Rhizosphere soil metabolites of Toona sinensis plantations under severe versus mild karst rocky desertification

In the karst of western Hunan, China, land degradation called rocky desertification is graded by how much bedrock is exposed, by vegetation cover and by soil depth. Rhizosphere soil was collected from Toona sinensis (Chinese toon) plantations at severely and mildly desertified sites. In each plot, soil from around the roots of three trees was pooled, then sieved and extracted with methanol for untargeted LC-MS.

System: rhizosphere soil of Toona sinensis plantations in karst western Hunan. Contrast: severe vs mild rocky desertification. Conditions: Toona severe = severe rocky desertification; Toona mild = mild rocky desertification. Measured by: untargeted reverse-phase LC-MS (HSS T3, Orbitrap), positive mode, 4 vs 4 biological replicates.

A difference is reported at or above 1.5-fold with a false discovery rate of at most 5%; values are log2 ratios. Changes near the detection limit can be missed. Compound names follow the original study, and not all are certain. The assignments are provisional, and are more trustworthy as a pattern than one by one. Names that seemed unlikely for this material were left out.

Of 15 compounds compared, 4 were higher and 1 lower in “Toona severe” than in “Toona mild”.

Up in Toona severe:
- Nicotinamide; +2.8
- Adenine; +1.9
- Proline; +1.1
- Guanine; +1.0

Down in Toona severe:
- Hypoxanthine; -0.8

Nicotinamide and the purine bases adenine and guanine are higher in soil from severely desertified sites, while hypoxanthine is lower. Soil metabolites can come from roots, microbes and plant litter. The severe and mild sites also differ in soil depth, vegetation and cover, so these differences reflect the whole site and not degradation alone.